**Plasma lipids in early-stage steroid-induced osteonecrosis of the femoral head versus healthy adults**

Fasting EDTA plasma was taken from adults with osteonecrosis of the femoral head, in which bone in the hip's ball dies after its blood supply fails. Here the patients developed it after short-term high-dose glucocorticoid treatment and were at ARCO stage I or II, before the femoral head collapses. Controls were healthy people recruited at routine hospital health checks. Lipid extracts were profiled by C30 reverse-phase liquid chromatography–mass spectrometry in positive ion mode.

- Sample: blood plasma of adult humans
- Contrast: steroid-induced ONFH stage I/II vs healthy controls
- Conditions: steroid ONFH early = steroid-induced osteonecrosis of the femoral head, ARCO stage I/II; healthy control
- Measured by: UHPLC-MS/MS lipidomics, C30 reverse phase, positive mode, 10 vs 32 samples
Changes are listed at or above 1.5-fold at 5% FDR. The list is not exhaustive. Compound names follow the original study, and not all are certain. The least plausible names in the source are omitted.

Of 116 compounds compared, 9 were higher and none lower in “steroid ONFH early” than in “healthy control”.

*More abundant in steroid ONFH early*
LPC 18:1: 3.5×, 10/10 agree, q=1e-06; HexCer 18:1;O2/24:0: 2.8×, 10/10 agree, q=4e-05; Phenylacetylglutamine: 2.7×, 10/10 agree, q=7e-07; LPC P-18:1: 2.5×, 10/10 agree, q=0.0008; PC 16:0_22:4: 2.1×, 9/10 agree, q=0.001; CAR 3:0: 2.1×, 10/10 agree, q=0.0005; TG 16:0_18:0_18:1: 1.9×, 9/10 agree, q=0.007; CAR 5:0: 1.9×, 9/10 agree, q=0.002; LPC 22:5: 1.9×, 10/10 agree, q=0.0008.

Every change that reached the cut-off was a rise, in lysophosphatidylcholines, short-chain acylcarnitines (CAR 3:0 and CAR 5:0), a hexosylceramide, a phosphatidylcholine, a triacylglycerol and phenylacetylglutamine. Most of these rose in the other ONFH subgroups as well, so they are not specific to the steroid-induced form. Patients and controls were recruited by different routes, so differences in age, sex or medication may contribute.